## Metabolites in stems and leaves of unstressed lavender (Lavandula angustifolia) seedlings, positive-ion LC-MS

Lavender seedlings grown for 80 days were kept at 25 °C in a climate chamber as controls for short heat treatments at 38 °C lasting 1 to 5 hours. Their aboveground stems and leaves were extracted and profiled by untargeted reverse-phase LC-MS in positive ion mode, which favours amines, nucleosides, amino acids and many neutral specialised metabolites.

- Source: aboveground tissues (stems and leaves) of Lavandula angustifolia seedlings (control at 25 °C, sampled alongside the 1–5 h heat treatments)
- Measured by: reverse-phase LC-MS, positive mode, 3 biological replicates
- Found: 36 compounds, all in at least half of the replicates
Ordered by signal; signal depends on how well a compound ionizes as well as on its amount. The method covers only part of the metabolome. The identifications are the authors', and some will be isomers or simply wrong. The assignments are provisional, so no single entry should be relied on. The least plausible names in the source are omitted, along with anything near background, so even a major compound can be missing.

- Coumarin
- Adenosine
- Luteolin
- Glutamic acid
- Ursolic acid
- Apigenin
- Caffeic acid
- 5'-Methylthioadenosine
- Phenylalanine
- Cytidine
- LPC 18:2
- Pantothenic acid
- Caryophyllene oxide
- Oleanolic acid
- Tyrosine
- Proline
- NAD+
- LPE 18:3
- Guanine
- Pipecolic acid
- 3-Methyl-2-oxobutanoic acid
- Nicotinamide
- LPC 16:0
- Nicotianamine
- Arginine
- LPC 18:1
- Bornyl acetate
- Chlorogenic acid
- Asparagine
- Phe-Pro
- Methionine
- AMP
- Phosphocholine
- Lysine
- Allantoin
- Hypoxanthine

Coumarin, a characteristic compound of lavender, heads the list, followed by adenosine and the flavone luteolin. Other lavender-typical specialised metabolites include the flavone apigenin, the triterpenoid acids ursolic and oleanolic acid, and the terpenoids caryophyllene oxide and bornyl acetate. Signal strength in electrospray depends heavily on how readily each compound ionizes, so ranks across chemical classes are only a rough guide.